**Metabolite changes in mature versus young 'Tiegun' Chinese yam (Dioscorea polystachya) tubers, 180 versus 90 days after planting**

This page compares mature 'Tiegun' Chinese yam (Dioscorea polystachya) tubers, harvested 180 days after planting, with young tubers harvested at 90 days. Both came from the same field. The middle and lower parts of the tubers were extracted in methanol-water and profiled by reversed-phase LC-MS in positive ion mode. The study is interested in flavonoids such as isoflavones and flavan-3-ols, which are regarded as health-promoting.

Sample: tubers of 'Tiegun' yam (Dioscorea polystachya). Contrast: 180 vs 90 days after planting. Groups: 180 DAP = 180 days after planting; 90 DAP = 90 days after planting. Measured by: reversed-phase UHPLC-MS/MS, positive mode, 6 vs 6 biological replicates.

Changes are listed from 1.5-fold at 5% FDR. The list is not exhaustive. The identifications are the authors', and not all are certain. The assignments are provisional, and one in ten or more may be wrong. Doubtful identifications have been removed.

Of 56 compounds tested, 19 were higher and 24 lower in “180 DAP” than in “90 DAP”.

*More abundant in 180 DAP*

| molecule | fold change | same direction in |
| --- | --- | --- |
| Daidzein | 600× | 6/6 |
| Procyanidin B2 | 210× | 6/6 |
| Ile-Ala | 50× | 6/6 |
| LPC 16:1 | 20× | 6/6 |
| LPC 18:3 | 17× | 6/6 |
| LPC 18:2 | 12× | 6/6 |
| LPE 18:2 | 10× | 6/6 |
| LPC 18:1 | 8.8× | 6/6 |
| MG 18:1 | 6.9× | 6/6 |
| Pipecolic acid | 5× | 6/6 |
| LPC 16:0 | 4.4× | 6/6 |
| Ala-Pro | 4.1× | 6/6 |
| LPE 18:1 | 2.6× | 6/6 |
| Pyroglutamic acid | 2.6× | 6/6 |
| Nicotinamide | 2.5× | 6/6 |
| LPE 16:0 | 2.1× | 6/6 |
| N-Acetylglutamic acid | 1.8× | 6/6 |
| Isocitric acid | 1.7× | 6/6 |
| Aspartic acid | 1.5× | 6/6 |

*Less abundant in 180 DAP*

| molecule | fold change | same direction in |
| --- | --- | --- |
| N-p-Coumaroyltyramine | 45× | 6/6 |
| (E)-1-(4-Hydroxyphenyl)-7-phenyl-6-hepten-3-ol | 25× | 6/6 |
| Dioscin | 23× | 5/6 |
| N-Feruloyltyramine | 19× | 6/6 |
| MG 16:0 | 15× | 6/6 |
| Xanthine | 13× | 6/6 |
| Tyramine | 13× | 6/6 |
| Pyridoxal | 9.1× | 6/6 |
| Deoxyadenosine | 7.9× | 6/6 |
| Glycerophosphocholine | 5.7× | 6/6 |
| 9,10-DiHOME | 4.4× | 6/6 |
| 9-OxoODE | 3.6× | 6/6 |
| Ile-Leu | 2.9× | 6/6 |
| Guanosine | 2.8× | 6/6 |
| LPG 16:0 | 2.7× | 6/6 |
| Naringenin | 2.2× | 6/6 |
| Serine | 1.9× | 6/6 |
| Glucose 6-phosphate | 1.9× | 6/6 |
| Phytosphingosine | 1.9× | 6/6 |
| Glutamine | 1.8× | 6/6 |
| Tyrosine | 1.7× | 6/6 |
| Adenosine | 1.6× | 6/6 |
| Spermidine | 1.6× | 6/6 |
| Histidine | 1.6× | 6/6 |

Daidzein and procyanidin B2 rise by the largest factors, and lysophosphatidylcholines and lysophosphatidylethanolamines are several-fold higher in mature tubers. The hydroxycinnamoyl tyramines, a diarylheptanoid, dioscin and tyramine all fall steeply, while the flavanone naringenin is modestly lower. Harvest date, and with it season, differs between the groups as well as tuber age.